Serum metabolites of co-housed C57BL/6 mice given PBS by gavage (positive ion mode)

Laboratory C57BL/6 mice were co-housed for four weeks with pet-store mice to acquire a wilder gut microbiota and adult-like traits. They were then gavaged with PBS three times a week for two weeks, as controls for mice dosed with Akkermansia muciniphila, a mucin-degrading gut bacterium. This bacterium is usually regarded as beneficial, but the study found it can promote tumor growth in co-housed mice. Their serum was analysed by untargeted LC-MS.

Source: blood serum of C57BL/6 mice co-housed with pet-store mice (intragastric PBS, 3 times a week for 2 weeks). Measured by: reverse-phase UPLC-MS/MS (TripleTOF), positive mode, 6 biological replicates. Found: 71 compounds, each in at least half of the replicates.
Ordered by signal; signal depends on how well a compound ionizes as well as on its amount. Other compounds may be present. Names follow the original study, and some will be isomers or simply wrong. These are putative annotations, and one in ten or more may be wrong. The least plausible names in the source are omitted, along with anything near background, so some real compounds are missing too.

* Tryptophan
* Choline
* LPC 18:1
* Methionine
* LPC 22:6
* Leucine
* LPC 20:4
* CAR 2:0
* LPC 16:1
* Lysine
* CAR 4:0
* LPC 18:3
* Valine
* Proline
* Tyrosine
* Nicotinamide
* Arginine
* Nicotinic acid
* LPC 20:3
* Carnitine
* Trimethylamine N-oxide
* Kynurenine
* S1P
* LPE 18:2
* CAR 18:2
* Glutamine
* Uric acid
* CAR 14:0
* CAR 16:1
* Serotonin
* Pantothenic acid
* Pipecolic acid
* Taurine
* CAR 6:0
* Alanine
* CAR 3:0
* Asparagine
* Pyroglutamic acid
* CAR 5:0
* LPE 16:0
* Citric acid
* Stachydrine
* Creatinine
* Histidine
* CAR 12:0
* CAR 14:1
* 5'-Methylthioadenosine
* Citrulline
* CAR 14:2
* Trigonelline
* CAR 18:0
* LPE 18:1
* CAR 10:0
* Equol
* Phenylacetylglycine
* N-Acetylvaline
* LPC P-16:0
* PC 18:0_20:4
* LPC 22:4
* Riboflavin
* Daidzein
* Taurocholic acid
* PC 16:0_18:1
* CAR 12:1
* PC 18:1_18:1
* Equol 4'-O-glucuronide
* Corticosterone
* PC 18:0_18:2
* Thymidine
* Sphinganine
* Daidzein 4'-O-glucuronide

Tryptophan, choline and lysophosphatidylcholines dominate, alongside a long series of acylcarnitines from acetylcarnitine to C18 species. Daidzein, equol and their glucuronides come from soy isoflavones in the chow, and equol is formed from daidzein by gut bacteria. Trimethylamine N-oxide is likewise partly of microbial origin.